# FA 18:4

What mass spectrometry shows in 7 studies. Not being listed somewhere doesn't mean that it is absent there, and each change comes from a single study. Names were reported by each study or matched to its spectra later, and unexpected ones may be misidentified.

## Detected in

• copepodite (Calanus helgolandicus with Calanus finmarchicus) | 1 study
• sperm (Crassostrea gigas) | 1 study
• oocytes (Crassostrea gigas) | 1 study
• cultured cells (Emiliania huxleyi) | 1 study
• cultured cells (Emiliania huxleyi with Emiliania huxleyi virus) | 1 study
• blood plasma (Homo sapiens) | 1 study
• blood serum (Homo sapiens) | 1 study
• esophageal squamous cell carcinoma cells (Homo sapiens) | 1 study

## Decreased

• blood serum of adults | end-stage renal disease vs healthy | 2.1x (n=68)